**PG 36:4**

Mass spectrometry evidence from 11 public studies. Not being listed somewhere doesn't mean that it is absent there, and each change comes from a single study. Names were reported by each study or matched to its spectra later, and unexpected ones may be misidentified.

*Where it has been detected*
* heart (Mus musculus); 2 studies
* leaf (Camellia sinensis); 1 study
* fruit (Fragaria x ananassa); 1 study
* heart left ventricle (Homo sapiens); 1 study
* root (Medicago sativa); 1 study
* gastrocnemius muscle (Mus musculus); 1 study
* inner ear (Mus musculus); 1 study
* brown adipose tissue (Mus musculus); 1 study
* liver (Mus musculus); 1 study
* ocean water column (microbial community); 1 study

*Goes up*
* nicotinamide riboside chow (8 weeks) vs control chow, Taz knockout, in heart of mice: 1.6-fold (n=6)